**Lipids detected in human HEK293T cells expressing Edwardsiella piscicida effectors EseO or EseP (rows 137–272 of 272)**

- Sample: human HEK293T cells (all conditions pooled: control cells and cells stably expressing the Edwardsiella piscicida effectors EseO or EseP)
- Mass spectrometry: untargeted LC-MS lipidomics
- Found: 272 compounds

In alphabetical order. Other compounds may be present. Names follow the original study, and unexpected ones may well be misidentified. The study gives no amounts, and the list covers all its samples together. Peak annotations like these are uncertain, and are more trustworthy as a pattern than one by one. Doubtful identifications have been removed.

- PC O-18:1_18:2
- PC O-18:1_20:4
- PC O-18:2/16:0
- PC O-18:2/16:1
- PC O-18:2/18:0
- PC O-18:2/18:2
- PC O-18:2_18:1
- PC P-16:0/16:1
- PC P-16:0/18:2
- PC P-16:0/20:0
- PC P-16:0/20:2
- PC P-16:0/22:6
- PC P-16:0_16:0
- PC P-16:0_18:0
- PC P-16:0_18:1
- PC P-16:0_18:3
- PC P-16:0_20:1
- PC P-18:0/18:0
- PC P-18:0/18:1
- PC P-18:0/18:3
- PC P-18:0_14:0
- PC P-18:0_16:0
- PC P-18:0_18:2
- PC P-18:2/18:0
- PC P-18:2/18:2
- PC P-18:2/20:3
- PC P-18:2_18:1
- PE 14:0_22:5
- PE 14:1_18:0
- PE 14:1_18:1
- PE 16:0_16:0
- PE 16:0_16:1
- PE 16:0_18:0
- PE 16:0_18:1
- PE 16:0_18:2
- PE 16:0_20:3
- PE 16:0_20:4
- PE 16:0_20:5
- PE 16:0_22:4
- PE 16:0_22:5
- PE 16:0_22:6
- PE 16:1_16:1
- PE 16:1_18:0
- PE 16:1_18:1
- PE 16:1_18:2
- PE 16:1_20:3
- PE 18:0_18:0
- PE 18:0_18:1
- PE 18:0_18:2
- PE 18:0_18:3
- PE 18:0_20:2
- PE 18:0_20:3
- PE 18:0_20:4
- PE 18:0_20:5
- PE 18:0_22:6
- PE 18:1_18:1
- PE 18:1_18:2
- PE 18:1_18:3
- PE 18:1_20:3
- PE 18:1_20:4
- PE 18:1_20:5
- PE 18:2_18:2
- PE 18:2_20:3
- PG 14:0_16:0
- PG 16:0_16:0
- PG 16:0_16:1
- PG 16:0_18:0
- PG 16:0_18:1
- PG 16:0_18:2
- PG 16:0_20:2
- PG 16:0_20:3
- PG 16:1_16:1
- PG 16:1_18:0
- PG 16:1_18:1
- PG 16:1_18:2
- PG 18:0_18:0
- PG 18:0_18:1
- PG 18:0_18:2
- PG 18:1_18:1
- PG 18:1_18:2
- PG 18:2_18:2
- PI 14:0_18:0
- PI 14:0_18:1
- PI 16:0_16:0
- PI 16:0_16:1
- PI 16:0_18:0
- PI 16:0_18:1
- PI 16:0_18:2
- PI 16:0_20:1
- PI 16:1_16:1
- PI 16:1_18:0
- PI 18:0_20:2
- PI 18:0_20:3
- PI 18:0_20:4
- PI 18:1_18:1
- PS 16:0_16:0
- PS 16:0_16:1
- PS 16:0_18:0
- PS 16:0_18:1
- PS 16:0_18:2
- PS 16:1_18:0
- PS 16:1_18:1
- PS 18:0_18:1
- PS 18:1_18:1
- SM 18:1;O2/12:0
- SM 18:1;O2/14:0
- SM 18:1;O2/14:1
- SM 18:1;O2/16:0
- SM 18:1;O2/16:1
- SM 18:1;O2/17:0
- SM 18:1;O2/18:0
- SM 18:1;O2/18:1
- SM 18:1;O2/22:0
- SM 18:1;O2/22:1
- SM 18:1;O2/22:2
- Stearic acid
- TG 46:2
- TG 48:0
- TG 48:1
- TG 48:2
- TG 50:0
- TG 50:1
- TG 50:2
- TG 50:3
- TG 50:4
- TG 52:2
- TG 52:3
- TG 52:4
- TG 52:5
- TG 52:6
- TG 54:1
- TG 54:2
- TG 54:3
- TG 54:4
- TG 54:5
- TG 54:6